Metabolites in jejunal contents of control male C57BL/6 mice (negative-mode LC-MS)

Luminal contents were scraped from a 3-cm jejunal segment of male C57BL/6 mice given plain drinking water, as controls in a study of alcohol and gut microbiota. Untargeted reverse-phase LC-MS/MS in negative ion mode was used, which favours organic acids, bile acids, fatty acids and nucleosides.

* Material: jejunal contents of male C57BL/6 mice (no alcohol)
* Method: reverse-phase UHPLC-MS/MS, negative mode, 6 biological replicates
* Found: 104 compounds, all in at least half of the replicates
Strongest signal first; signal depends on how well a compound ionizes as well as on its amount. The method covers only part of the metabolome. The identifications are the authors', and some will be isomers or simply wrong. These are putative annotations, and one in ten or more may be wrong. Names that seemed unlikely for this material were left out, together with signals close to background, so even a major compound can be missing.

* Taurochenodeoxycholic acid
* Xanthine
* Malic acid
* Uric acid
* Arachidonic acid
* Docosahexaenoic acid
* Linoleic acid
* Succinic acid
* Citric acid
* Pantothenic acid
* Xanthosine
* LPC 18:2
* Histidine
* EPA
* Methylmalonic acid
* Picolinic acid
* LPE 18:2
* N-Acetylalanine
* 2'-Deoxyinosine
* Chenodeoxycholic acid
* Deoxyuridine
* 3-Ureidopropionic acid
* Gluconic acid
* Guanosine
* Uridine
* Fumaric acid
* 9,10-DiHOME
* Thymidine
* N-Acetylglutamic acid
* LPC 18:1
* Serine
* cis-Aconitic acid
* LPE 18:1
* LPE 18:0
* Palmitic acid
* Asp-Glu
* 13-HODE
* Methylsuccinic acid
* Mannose 6-phosphate
* Glucose
* Taurolithocholic acid
* Fructose
* Threonic acid
* Mannose
* Azelaic acid
* N-Acetylmethionine
* 2-Aminoadipic acid
* Stearic acid
* Daidzein
* Ribose
* Cystine
* Indoxyl sulfate
* N-Acetylaspartic acid
* N-Acetylneuraminic acid
* Glyceric acid
* N-Acetylvaline
* GMP
* CMP
* 3-Hydroxy-3-methylglutaric acid
* Citrulline
* UMP
* 2-Oxoglutaric acid
* Phosphoethanolamine
* 2-Hydroxyglutaric acid
* Raffinose
* Glutaric acid
* Isobutyrylglycine
* Galacturonic acid
* 3-Hydroxybutyric acid
* Cinnamoylglycine
* Oxoadipic acid
* Phenylpyruvic acid
* Orotic acid
* 4-Pyridoxic acid
* Suberic acid
* Allantoin
* Bilirubin
* Hippuric acid
* beta-Muricholic acid
* Phe-Pro
* Riboflavin
* Pantetheine
* N-Glycolylneuraminic acid
* Quinic acid
* Asp-Phe
* Pimelic acid
* 2-Hydroxy-3-methylbutyric acid
* N-Acetylglucosamine
* Caffeic acid
* N-Acetyltyrosine
* Trehalose
* Soyasaponin I
* Leu-Pro
* Ala-Trp
* Lauric acid
* Kynurenine
* Formononetin
* Cholesterol sulfate
* Equol
* MG 18:2
* Pentadecanoic acid
* Anserine
* IMP
* N-Acetylphenylalanine

Taurochenodeoxycholic acid, a conjugated bile acid from bile, dominates. Xanthine, uric acid and malic acid come next. Polyunsaturated fatty acids (arachidonic acid, docosahexaenoic acid, linoleic acid, EPA) and lysophospholipids are also prominent.